SM 18:1;O2/20:1

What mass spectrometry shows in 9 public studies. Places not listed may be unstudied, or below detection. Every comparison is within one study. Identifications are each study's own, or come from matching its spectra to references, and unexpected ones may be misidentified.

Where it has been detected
- blood plasma (Homo sapiens): 2 studies
- blood serum (Sus scrofa): 2 studies
- 786-O xenograft tumor (Homo sapiens with Mus musculus): 1 study
- blood serum (Homo sapiens): 1 study
- skin wound (Mus musculus): 1 study
- blood plasma (Mus musculus): 1 study
- blubber (Tursiops truncatus): 1 study